Fecal metabolites across three generations of women and infants

Stool from infants under one year old, their mothers and their maternal grandmothers was freeze-dried and profiled by gas chromatography–mass spectrometry after alkyl chloroformate derivatization. The infant gut is colonized by a simpler, milk-adapted microbial community that differs from the adult community. Infants also eat a very different diet (breast milk or formula), so age and diet cannot be separated here.

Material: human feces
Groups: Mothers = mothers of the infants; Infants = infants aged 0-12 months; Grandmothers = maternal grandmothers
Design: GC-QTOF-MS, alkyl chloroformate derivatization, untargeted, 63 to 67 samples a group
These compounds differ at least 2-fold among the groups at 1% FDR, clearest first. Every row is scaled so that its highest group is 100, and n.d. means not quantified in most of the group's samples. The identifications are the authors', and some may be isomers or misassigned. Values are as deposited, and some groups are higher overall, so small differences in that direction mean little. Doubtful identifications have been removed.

molecule,Mothers,Infants,Grandmothers
p-Cresol,100,1,60
3-Methylindole,100,2,77
Hydrocinnamic acid,100,2,73
Caproic acid,81,2,100
Valeric acid,100,2,79
Azelaic acid,100,7,92
Isovaleric acid,100,8,72
3-Methyladipic acid,35,3,100
Indole,100,5,57
2-Methylbutyric acid,100,10,68
Pentadecanoic acid,63,12,100
Isopalmitic acid or Anteisopalmitic acid,69,12,100
13-Methylmyristic acid,91,14,100
12-Methyltridecanoic acid,61,16,100
Phenylacetic acid,100,15,79
Anthranilic acid,88,20,100
Suberic acid,100,21,82
12-Methyltetradecanoic acid,88,19,100
11-Methyldodecanoic acid,72,23,100
Pimelic acid,100,21,64
15-Methylpalmitic acid,84,23,100
Citric acid,16,100,11
14-Methylhexadecanoic acid,80,22,100
Glutaric acid,100,11,68
Putrescine,16,100,10
Methylsuccinic acid,100,16,94
FA 20:3,18,100,40
FA 20:1,54,21,100
beta-Alanine,100,21,66
Cysteine,35,100,26
Lauric acid,27,100,31
Docosahexaenoic acid,21,100,33
Arachidonic acid,30,100,30
2-Aminobutyric acid,34,100,46
Succinic acid,47,100,56

Products of bacterial protein fermentation peak in mothers, are somewhat lower in grandmothers, and are at 1–10% in infants: p-cresol, 3-methylindole, hydrocinnamic acid, valeric acid and branched-chain acids such as isovaleric and 2-methylbutyric acid. Citric acid, putrescine and the polyunsaturated fatty acids docosahexaenoic and arachidonic acid instead peak in infants. Mothers and grandmothers look broadly alike, with many odd- and branched-chain fatty acids peaking in grandmothers.